## Polar metabolites of Pseudomonas putida DOT-T1E efflux-pump mutants growing in LB without toluene

This sample combines two mutants of the solvent-tolerant Pseudomonas putida DOT-T1E. One lacks the TtgGHI efflux pump (DOT-T1E-PS28) and the other lacks the TtgABC pump (DOT-T1E-18); both pumps help expel toluene from the cell. Cells were grown in LB broth without solvent and sampled in mid-log phase, just before toluene would be added. Polar metabolites were extracted from quenched cells, derivatised and measured by gas chromatography–mass spectrometry.

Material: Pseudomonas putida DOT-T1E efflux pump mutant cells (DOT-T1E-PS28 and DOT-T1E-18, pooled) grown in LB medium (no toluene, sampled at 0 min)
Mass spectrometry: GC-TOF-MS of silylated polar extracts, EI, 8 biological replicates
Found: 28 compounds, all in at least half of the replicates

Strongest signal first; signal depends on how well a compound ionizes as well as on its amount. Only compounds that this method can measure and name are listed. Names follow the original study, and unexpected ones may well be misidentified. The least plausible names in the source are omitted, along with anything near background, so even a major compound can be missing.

1. Phosphate
2. Trehalose
3. Pyroglutamic acid
4. Leucine
5. Lysine
6. Phenylalanine
7. Threonine
8. Valine
9. Palmitic acid
10. Stearic acid
11. Methionine
12. Alanine
13. Glutamine
14. Tyrosine
15. Adenosine
16. Ornithine
17. Glycine [found in 4 of 8]
18. Isoleucine
19. Glycerol
20. Tryptophan
21. Aspartic acid
22. Citric acid
23. Serine
24. Uracil
25. Gluconic acid
26. Adenine
27. Lauric acid
28. GABA [found in 6 of 8]

Phosphate, trehalose and many free amino acids lead the list. The material mixes two different pump mutants, so it does not represent either strain alone.